# Liver acylcarnitines in chow- and high-fat high-sucrose-fed male mice given nitrate or chloride water at 4, 8 and 12 months

From 4 weeks of age, male C57BL/6J mice were fed either standard chow or a high-fat high-sucrose diet. In each diet group they drank water containing either 1 mM sodium nitrate or 1 mM sodium chloride, and they were studied at 4, 8 or 12 months of age. Dietary nitrate can be reduced in the body to nitrite and nitric oxide and has been proposed to improve metabolic health. In this study, however, nitrate did not improve the metabolic phenotype and accelerated fatty liver disease, including hepatocellular carcinoma, in high-fat high-sucrose-fed mice. The high-fat high-sucrose diet causes obesity and progressive fatty liver disease. Acylcarnitines from the left lateral liver lobe were measured by targeted LC-MS/MS.

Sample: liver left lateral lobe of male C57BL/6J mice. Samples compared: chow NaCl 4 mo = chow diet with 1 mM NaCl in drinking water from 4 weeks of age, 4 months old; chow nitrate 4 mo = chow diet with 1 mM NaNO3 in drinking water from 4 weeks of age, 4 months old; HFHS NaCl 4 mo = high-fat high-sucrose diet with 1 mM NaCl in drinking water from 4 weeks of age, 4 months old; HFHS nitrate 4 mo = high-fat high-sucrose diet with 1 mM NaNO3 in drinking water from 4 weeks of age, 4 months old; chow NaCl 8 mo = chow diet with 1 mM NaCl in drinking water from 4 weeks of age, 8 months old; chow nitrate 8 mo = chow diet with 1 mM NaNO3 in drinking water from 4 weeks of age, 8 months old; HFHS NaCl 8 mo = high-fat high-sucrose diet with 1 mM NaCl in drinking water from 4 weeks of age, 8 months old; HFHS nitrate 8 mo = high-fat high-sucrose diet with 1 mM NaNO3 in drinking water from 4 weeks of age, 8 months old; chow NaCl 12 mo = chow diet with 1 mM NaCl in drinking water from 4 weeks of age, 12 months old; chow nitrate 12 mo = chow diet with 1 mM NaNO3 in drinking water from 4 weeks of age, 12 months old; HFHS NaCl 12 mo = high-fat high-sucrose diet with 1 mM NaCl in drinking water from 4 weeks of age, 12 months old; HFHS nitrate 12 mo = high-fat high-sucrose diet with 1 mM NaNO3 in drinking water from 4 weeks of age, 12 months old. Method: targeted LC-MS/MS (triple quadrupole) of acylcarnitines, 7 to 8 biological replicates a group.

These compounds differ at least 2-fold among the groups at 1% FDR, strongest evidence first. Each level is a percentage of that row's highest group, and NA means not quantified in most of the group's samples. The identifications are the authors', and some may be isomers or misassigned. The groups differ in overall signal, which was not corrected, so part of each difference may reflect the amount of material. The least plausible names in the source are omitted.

Molecule	chow NaCl 4 mo	chow nitrate 4 mo	HFHS NaCl 4 mo	HFHS nitrate 4 mo	chow NaCl 8 mo	chow nitrate 8 mo	HFHS NaCl 8 mo	HFHS nitrate 8 mo	chow NaCl 12 mo	chow nitrate 12 mo	HFHS NaCl 12 mo	HFHS nitrate 12 mo
CAR 18:1	19	15	55	28	24	12	60	65	6	12	100	89
CAR 16:0	46	43	71	46	52	33	57	76	15	25	100	94
CAR 16:1	34	24	73	43	42	24	61	72	15	21	100	95
CAR 10:1	100	80	34	27	100	82	22	20	50	55	25	13
CAR 14:1	40	26	71	40	41	36	57	48	23	33	100	72
CAR 4:0	40	32	22	13	47	59	24	22	47	100	35	36
CAR 20:4	100	65	38	22	98	71	34	35	28	49	49	51
CAR 6:0	37	37	28	7	60	47	23	25	35	100	29	33

Long-chain acylcarnitines (C14:1, C16:0, C16:1, C18:1) are highest in livers of high-fat high-sucrose-fed mice, most of all at 12 months, in line with the fatty acid overload of a steatotic liver. Decenoylcarnitine and arachidonoylcarnitine follow the opposite pattern and are highest in chow-fed livers at 4 and 8 months. Nitrate against chloride makes little consistent difference within either diet.